# Perirenal adipose tissue lipids in wild-type Wuzhishan pigs

Perirenal fat surrounds the kidneys and is a large visceral depot in pigs. Samples came from adult female wild-type Wuzhishan minipigs after a 24-hour fast, the control group in a study of combined APOE and LDLR knockout. Lipids were profiled by C30 reversed-phase LC-MS in positive ion mode.

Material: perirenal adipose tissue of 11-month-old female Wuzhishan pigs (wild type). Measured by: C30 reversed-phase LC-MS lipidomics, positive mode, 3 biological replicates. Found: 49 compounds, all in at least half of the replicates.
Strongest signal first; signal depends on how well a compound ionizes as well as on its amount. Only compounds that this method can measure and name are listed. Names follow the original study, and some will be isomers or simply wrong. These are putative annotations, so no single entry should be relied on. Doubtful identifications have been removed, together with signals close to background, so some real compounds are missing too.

* TG 18:2_18:2_18:2
* TG 16:1_18:1_18:1
* TG 16:0_18:1_18:1
* TG 18:1_18:2_18:2
* TG 18:0_18:2_18:2
* TG 18:2_18:2_18:3
* TG 16:1_16:1_18:1
* TG 16:1_16:1_18:0
* PC 18:0_18:2
* TG 16:0_16:1_16:1
* TG 17:0_18:1_18:1
* TG 18:2_18:2_20:1
* TG 17:1_18:1_18:1
* TG 17:1_18:1_18:2
* TG 16:0_16:0_18:1
* DG 16:0_18:0
* DG 18:1_18:2
* DG 18:2_18:2
* DG 16:0_16:0
* SM 18:1;O2/18:0
* PE P-18:0_20:4
* SM 18:1;O2/20:0
* DG 18:0_18:0
* GlcCer 18:1;O2/22:0
* PI 18:0_20:4
* Cer 18:1;O2/16:0
* Sphinganine
* TG 16:0_16:0_17:0
* Cer 18:1;O2/18:0
* Cer 18:1;O2/22:0
* Cer 18:1;O2/23:0
* LPG 16:0
* PE P-18:0/22:4
* PS 18:0_20:4
* PC 14:0_18:2
* LPC 18:1
* LPE 20:4
* Palmitoylethanolamide
* LPC 20:4
* CE 18:1: found in 2 of 3
* LPE 22:4: found in 2 of 3
* CAR 14:0
* LPG 18:0
* LPC 18:3
* CAR 2:0
* CAR 16:1
* LPC 16:1
* CAR 14:1
* 2-Methylbutyrylcarnitine

Trilinoleoyl-glycerol (TG 18:2_18:2_18:2) is the most intense feature, followed by TG 16:1_18:1_18:1 and TG 16:0_18:1_18:1. Among non-storage lipids, PC 18:0_18:2 stands out, with sphingomyelins, ceramides and acylcarnitines far lower.